== Metabolite changes in procyclic Trypanosoma brucei eight days after RBP6 induction ==

Procyclic Trypanosoma brucei 29.13 cells grown without glucose were sampled eight days after tetracycline induction of RBP6 and compared with uninduced cells. Overexpressing this RNA-binding protein drives the cultured parasites through tsetse-fly-like development to metacyclic-like forms. Procyclic trypanosomes oxidise proline in their mitochondrion, with alanine as a main end product, and this dependence is heightened in glucose-free medium. Whole-cell extracts were analysed by HILIC LC-MS.

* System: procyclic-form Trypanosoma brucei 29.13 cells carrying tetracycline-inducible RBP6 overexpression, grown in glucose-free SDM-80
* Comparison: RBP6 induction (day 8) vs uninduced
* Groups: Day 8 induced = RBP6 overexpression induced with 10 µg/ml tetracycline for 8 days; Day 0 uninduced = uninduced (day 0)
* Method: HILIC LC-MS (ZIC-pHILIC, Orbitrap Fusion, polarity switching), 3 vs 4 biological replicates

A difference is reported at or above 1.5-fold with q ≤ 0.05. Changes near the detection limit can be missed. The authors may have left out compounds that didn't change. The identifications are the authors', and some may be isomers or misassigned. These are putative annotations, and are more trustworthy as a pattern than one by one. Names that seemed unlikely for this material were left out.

Of 33 compounds tested, 13 were higher and 6 lower in “Day 8 induced” than in “Day 0 uninduced”.

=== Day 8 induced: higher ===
Citric acid: 15-fold, 3/3 agree; Thiamine monophosphate: 11-fold, 3/3 agree; NADH: 7.5-fold, 3/3 agree; Hypoxanthine: 5-fold, 3/3 agree; Thiamine: 4.8-fold, 3/3 agree; Tryptophan: 4.5-fold, 3/3 agree; Tyrosine: 4.1-fold, 3/3 agree; Alanine: 2.9-fold, 3/3 agree; Adenine: 2.7-fold, 3/3 agree; Thiamine pyrophosphate: 2.2-fold, 3/3 agree; NAD+: 1.9-fold, 3/3 agree; AMP: 1.8-fold, 3/3 agree; Malic acid: 1.8-fold, 3/3 agree.

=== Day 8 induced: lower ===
Proline: 170-fold, 3/3 agree; CMP: 7.8-fold, 3/3 agree; Glutamine: 5.2-fold, 3/3 agree; Uracil: 4.2-fold, 3/3 agree; Glutamic acid: 2.3-fold, 3/3 agree; 2-Hydroxyglutaric acid: 2.1-fold, 3/3 agree.

Proline is depleted far more than any other metabolite, and glutamine and glutamate are also lower, while alanine rises, fitting increased amino-acid catabolism. Citrate, malate, NADH and NAD+ are higher, as are tryptophan, tyrosine and thiamine with its phosphates. The day-8 culture is a mixture of developmental forms including metacyclic-like cells.